## Fission yeast cationic metabolites after 15 minutes of nitrogen starvation compared with unstarved cells

Log-phase wild-type Schizosaccharomyces pombe was filtered out of EMM2 minimal medium and resuspended in the same medium without ammonium chloride. Cells sampled 15 minutes later were compared with cells taken before the shift. Metabolites were measured by positive-ion HILIC LC-MS and identified against authentic standards.

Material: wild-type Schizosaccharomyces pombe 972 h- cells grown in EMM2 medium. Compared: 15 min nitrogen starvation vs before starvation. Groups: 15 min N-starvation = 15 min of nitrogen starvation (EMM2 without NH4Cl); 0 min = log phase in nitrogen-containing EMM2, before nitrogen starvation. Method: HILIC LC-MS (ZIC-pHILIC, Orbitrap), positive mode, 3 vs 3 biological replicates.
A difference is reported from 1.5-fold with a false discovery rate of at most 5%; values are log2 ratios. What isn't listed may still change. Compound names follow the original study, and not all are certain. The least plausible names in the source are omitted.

Of 38 compounds tested, 11 were higher and 2 lower in “15 min N-starvation” than in “0 min”.

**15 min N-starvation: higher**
- Methionine | +2.4, 3/3 agree
- Succinylarginine | +2.2, 3/3 agree
- 4-Guanidinobutanoic acid | +1.9, 3/3 agree
- Adenine | +1.7, 3/3 agree
- Saccharopine | +1.4, 3/3 agree
- Pantothenic acid | +1.2, 3/3 agree
- Ergothioneine | +1.1, 3/3 agree
- S-(Hercyn-2-yl)cysteine S-oxide | +1.0, 3/3 agree
- Biotin | +1.0, 3/3 agree
- N-Acetylarginine | +1.0, 3/3 agree
- Trimethyllysine | +0.8, 3/3 agree

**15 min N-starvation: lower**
- Glycerophosphocholine | -2.9, 3/3 agree
- Acetyl-CoA | -2.5, 3/3 agree

Methionine shows the largest rise at this early point. Several arginine-derived compounds also increase: succinylarginine, 4-guanidinobutanoate and N-acetylarginine. Glycerophosphocholine and acetyl-CoA are the main decreases.